## Mannose 6-phosphate

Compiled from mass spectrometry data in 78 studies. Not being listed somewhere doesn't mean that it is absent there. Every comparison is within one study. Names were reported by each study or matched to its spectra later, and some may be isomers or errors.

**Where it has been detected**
* cultured cells (Escherichia coli) | 3 studies
* liver (Mus musculus) | 3 studies
* root (Arabidopsis thaliana) | 2 studies
* mycelium (Aspergillus fumigatus) | 2 studies
* A549 cells (Homo sapiens) | 2 studies
* breast milk (Homo sapiens) | 2 studies
* cecal contents (Mus musculus) | 2 studies
* gastrocnemius muscle (Mus musculus) | 2 studies
* heart (Mus musculus) | 2 studies
* quadriceps muscle (Mus musculus) | 2 studies
* brain (Mus musculus) | 2 studies
* skin (Ahaetulla prasina) | 1 study
* hindgut (Apis mellifera) | 1 study
* seed (Arabidopsis thaliana) | 1 study
* cell suspension culture (Arabidopsis thaliana) | 1 study
* shoot (Arabidopsis thaliana) | 1 study
* cultured cells (Bacillus siamensis) | 1 study
* cultured cells (Bacteria) | 1 study
* MDBK cells (Bos taurus) | 1 study
* cultured cells (Candida glabrata) | 1 study
* ovary (Canis lupus familiaris) | 1 study
* pericarp (Capsicum annuum) | 1 study
* seed (Capsicum annuum) | 1 study
* placenta (Capsicum annuum) | 1 study
* calyx (Capsicum annuum) | 1 study
* fruit stalk (Capsicum annuum) | 1 study
* whole body (Drosophila melanogaster) | 1 study
* intestine (Eleutheronema tetradactylum) | 1 study
* mycelium (Fusarium oxysporum) | 1 study
* cecal contents (Gallus gallus) | 1 study
* HCT116 cells (Homo sapiens) | 1 study
* Huh7 cells (Homo sapiens) | 1 study
* H1792 cells (Homo sapiens) | 1 study
* diabetic foot ulcer (Homo sapiens with Staphylococcus aureus) | 1 study
* colon (Homo sapiens) | 1 study
* A549 cells (Homo sapiens with Alphainfluenzavirus influenzae) | 1 study
* biliary organoids (Homo sapiens) | 1 study
* H1975 cells (Homo sapiens) | 1 study
* PC-3M cells (Homo sapiens) | 1 study
* leukocytes (Homo sapiens) | 1 study
* H9 embryonic stem cells (Homo sapiens) | 1 study
* Panc 10.05 cells (Homo sapiens) | 1 study
* mycelium (Kitasatospora aureofaciens) | 1 study
* anterior insular cortex (Macaca fascicularis) | 1 study
* parietal cortex (Macaca fascicularis) | 1 study
* primary visual cortex (Macaca fascicularis) | 1 study
* duodenal contents (Mus musculus) | 1 study
* jejunal contents (Mus musculus) | 1 study
* ileal contents (Mus musculus) | 1 study
* colon contents (Mus musculus) | 1 study
* sperm (Mus musculus) | 1 study
* medial prefrontal cortex (Mus musculus) | 1 study
* 4T1 tumor (Mus musculus) | 1 study
* MSIE cells (Mus musculus) | 1 study
* colon (Mus musculus) | 1 study
* blood serum (Mus musculus) | 1 study
* colorectal tumor (Mus musculus) | 1 study
* lung (Mus musculus) | 1 study
* J2 macrophages (Mus musculus) | 1 study
* J2 macrophages (Mus musculus with Cowpox virus) | 1 study
* intestinal contents (Mus musculus) | 1 study
* intestinal contents (Mus musculus with Escherichia coli) | 1 study
* NIH-3T3 cells (Mus musculus) | 1 study
* placenta (Mus musculus) | 1 study
* cerebral cortex (Mus musculus) | 1 study
* longissimus dorsi muscle (Ovis aries) | 1 study
* mycelium (Penicillium italicum) | 1 study
* leaf (Piper sarmentosum) | 1 study
* flower (Piper sarmentosum) | 1 study
* fruit (Piper sarmentosum) | 1 study
* root (Piper sarmentosum) | 1 study
* stem (Piper sarmentosum) | 1 study
* liver (Rattus norvegicus) | 1 study
* INS-1 cells (Rattus norvegicus) | 1 study
* cultured cells (Saccharomyces cerevisiae) | 1 study
* intestine (Seriola dumerili) | 1 study
* cultured cells (Staphylococcus aureus) | 1 study
* cultured cells (Streptococcus pneumoniae) | 1 study
* cultured cells (Streptococcus pyogenes) | 1 study
* embryo (Strongylocentrotus purpuratus) | 1 study
* heart (Sus scrofa) | 1 study
* leaf (Triticum aestivum) | 1 study
* compost (microbial community with Agaricus bisporus) | 1 study

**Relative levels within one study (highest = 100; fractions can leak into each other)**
* Capsicum annuum: seed 100, pericarp 74, placenta 20, calyx 18, down to fruit stalk 6

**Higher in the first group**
* stroke ipsilateral vs sham, 2 weeks — brain tissue (cortex, hippocampus and thalamus) of male C57BL/6J mice — 4.5-fold (n=6)
* stroke ipsilateral vs sham, 8 weeks — brain tissue (cortex, hippocampus and thalamus) of male C57BL/6J mice — 2.5-fold (n=6)
* pooled human serum vs RPMI 1640 medium — cells of Streptococcus pyogenes strain 5448 (M1T1) — 11-fold (n=6)
* pooled human serum vs RPMI 1640 medium — cells of Streptococcus pyogenes strain SP444 (M4) — 62-fold (n=6)
* pooled human serum vs RPMI 1640 medium — cells of Streptococcus pyogenes strain PS006 (M28) — 150-fold (n=6)
* pooled human serum vs RPMI 1640 medium — cells of Streptococcus pyogenes strain PS003 (M77) — 31-fold (n=6)
* refed with glucose (1 h) vs fasted, on control diet — bodies (thorax and abdomen) of adult male Drosophila melanogaster (w1118CS) — 1.9-fold (n=5)
* high sugar diet (7 days) vs control diet, both fasted — bodies (thorax and abdomen) of adult male Drosophila melanogaster (w1118CS) — 2.3-fold (n=5)

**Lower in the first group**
* influenza A H1N1 (WSN) infection vs mock — human A549 lung adenocarcinoma cells — 1.7-fold (n=6)
* left-sided tubular adenocarcinoma vs matched normal colon — left colon tissue from colorectal cancer patients — 2.5-fold (n=10)

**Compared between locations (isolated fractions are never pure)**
* anterior insular cortex vs parietal cortex — cerebral cortex of adult crab-eating macaques — 2.1-fold lower (n=5)
* ipsilateral vs contralateral hemisphere, 2 weeks after stroke — brain tissue (cortex, hippocampus and thalamus) of male C57BL/6J mice — 2.7-fold higher (n=6)
* ipsilateral vs contralateral hemisphere, 8 weeks after stroke — brain tissue (cortex, hippocampus and thalamus) of male C57BL/6J mice — 3-fold higher (n=6)
* calyx vs pericarp — Capsicum annuum — 4.3-fold lower (n=3)
* stipe vs calyx — Capsicum annuum — 2.7-fold lower (n=3)
* placenta vs pericarp — Capsicum annuum — 3.9-fold lower (n=3)